Thiols, amino acids and polyamine precursors across parental and four amphotericin B-resistant Leishmania mexicana lines

Four lines of L. mexicana M379 were made resistant to amphotericin B, an ergosterol-binding antileishmanial drug, by independent selection in culture. One carries a point mutation in sterol C5-desaturase, and three have greatly reduced sterol C24-methyltransferase expression; one of these three has also lost the miltefosine transporter. Cultured promastigotes of each line and of the parental line were profiled by HILIC LC-MS in positive ion mode. Trypanothione, a conjugate of spermidine and two glutathiones, is the main protective thiol in trypanosomatids against oxidative stress.

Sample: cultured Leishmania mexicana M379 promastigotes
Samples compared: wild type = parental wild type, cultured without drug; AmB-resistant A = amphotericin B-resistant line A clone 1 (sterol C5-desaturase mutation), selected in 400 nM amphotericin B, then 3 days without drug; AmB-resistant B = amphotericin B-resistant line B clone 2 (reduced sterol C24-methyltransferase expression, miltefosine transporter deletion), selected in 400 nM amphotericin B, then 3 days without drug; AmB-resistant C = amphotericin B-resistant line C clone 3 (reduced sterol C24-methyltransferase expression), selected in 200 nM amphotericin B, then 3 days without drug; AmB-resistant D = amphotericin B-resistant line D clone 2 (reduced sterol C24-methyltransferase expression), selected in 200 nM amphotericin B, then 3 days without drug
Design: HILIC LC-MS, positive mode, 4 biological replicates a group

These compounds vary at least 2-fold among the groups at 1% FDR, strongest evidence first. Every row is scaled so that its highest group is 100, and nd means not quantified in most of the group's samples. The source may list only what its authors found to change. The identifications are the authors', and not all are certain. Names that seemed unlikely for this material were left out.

Trypanothione; wild type = 4, AmB-resistant A = 100, AmB-resistant B = 14, AmB-resistant C = 31, AmB-resistant D = 56
Tryptophan; wild type = 37, AmB-resistant A = 100, AmB-resistant B = 20, AmB-resistant C = 36, AmB-resistant D = 29
Glutathione; wild type = 36, AmB-resistant A = 87, AmB-resistant B = 25, AmB-resistant C = 53, AmB-resistant D = 100
N-Acetylputrescine; wild type = 26, AmB-resistant A = 38, AmB-resistant B = 100, AmB-resistant C = 49, AmB-resistant D = 34
Phenylalanine; wild type = 73, AmB-resistant A = 100, AmB-resistant B = 40, AmB-resistant C = 61, AmB-resistant D = 43
Ornithine; wild type = 84, AmB-resistant A = 48, AmB-resistant B = 40, AmB-resistant C = 100, AmB-resistant D = 43
Proline; wild type = 100, AmB-resistant A = 70, AmB-resistant B = 46, AmB-resistant C = 85, AmB-resistant D = 32
S-Adenosylmethionine; wild type = 100, AmB-resistant A = 82, AmB-resistant B = 54, AmB-resistant C = 93, AmB-resistant D = 44
Arginine; wild type = 82, AmB-resistant A = 48, AmB-resistant B = 62, AmB-resistant C = 100, AmB-resistant D = 58

Reduced trypanothione shows the widest spread and is lowest in the parental line, while glutathione peaks in the line D clone. Ornithine and arginine, upstream precursors of polyamine and hence trypanothione synthesis, are highest in the line C clone and the parental line. The resistant lines are separately selected clones with long culture histories, so line-specific differences need not reflect resistance itself.